Metabolites detected by negative-mode reverse-phase LC-MS in plasma of lymphoma patients before CAR T-cell therapy who later achieved complete response

This list comes from plasma taken on or just before the day of anti-CD19 CAR T-cell infusion in patients with relapsed or refractory large B-cell lymphoma who later responded completely. Metabolites were measured by untargeted reverse-phase LC-MS in negative ion mode.

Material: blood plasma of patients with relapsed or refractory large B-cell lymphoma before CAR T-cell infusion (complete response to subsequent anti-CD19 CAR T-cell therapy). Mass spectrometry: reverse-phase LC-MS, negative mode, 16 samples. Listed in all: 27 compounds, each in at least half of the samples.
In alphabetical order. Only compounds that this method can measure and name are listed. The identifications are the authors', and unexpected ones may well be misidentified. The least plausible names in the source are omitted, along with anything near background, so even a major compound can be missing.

* 2-Hydroxybutyric acid
* 2-Hydroxyglutaric acid
* 4-Pyridoxic acid
* Aspartic acid
* EPA
* Gluconic acid
* Glucuronic acid
* Glutamic acid
* Glyceric acid
* Hippuric acid
* Indolelactic acid
* Indoxyl sulfate
* Inosine
* Linolenic acid
* LPC 18:1
* Malic acid
* Methylmalonic acid
* Myristoleic acid
* N-Acetylalanine
* Oleic acid
* Palmitoleic acid
* Pantothenic acid
* Paraxanthine
* Succinic acid
* Tryptophan
* Tyrosine
* Uridine

Alongside tricarboxylic acid cycle intermediates (malate, succinate) and free fatty acids, the list includes compounds that come from diet or gut bacteria, such as hippuric acid, indoxyl sulfate and the caffeine metabolite paraxanthine. Levels of such compounds vary with food intake and kidney function as well as with disease.